Wheat ear metabolites 24 h after deoxynivalenol versus water in parent line CM

Deoxynivalenol, a trichothecene toxin from Fusarium graminearum, stalls protein synthesis by binding the ribosome. Ears of the parent wheat line CM had 1 mg of the toxin or water applied to the florets of ten central spikelets at flowering. The treated section of each ear was collected 24 h later and profiled by targeted GC-MS.

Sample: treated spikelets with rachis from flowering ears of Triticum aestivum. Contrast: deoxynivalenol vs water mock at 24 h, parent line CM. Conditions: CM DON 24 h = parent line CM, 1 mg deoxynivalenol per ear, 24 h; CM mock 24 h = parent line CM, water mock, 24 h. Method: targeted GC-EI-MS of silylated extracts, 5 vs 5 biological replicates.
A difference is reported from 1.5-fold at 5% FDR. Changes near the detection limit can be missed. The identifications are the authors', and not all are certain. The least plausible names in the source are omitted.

Of 49 compounds compared, 9 were higher and 2 lower in “CM DON 24 h” than in “CM mock 24 h”.

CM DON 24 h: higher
metabolite	fold	consistent_replicates
Putrescine	4.1×	5/5
Ornithine	3.2×	3/3
Isoleucine	3.1×	5/5
Quinic acid	2.6×	5/5
Lysine	2.2×	5/5
Phenylalanine	2.1×	5/5
Valine	2.1×	5/5
Proline	1.8×	5/5
Threonine	1.5×	5/5

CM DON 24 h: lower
metabolite	fold	consistent_replicates
Alanine	1.5×	5/5
Asparagine	1.5×	4/5

Putrescine and ornithine show the largest rises, followed by isoleucine, quinic acid, lysine, phenylalanine, valine, proline and threonine. Alanine and asparagine are lower in toxin-treated ears.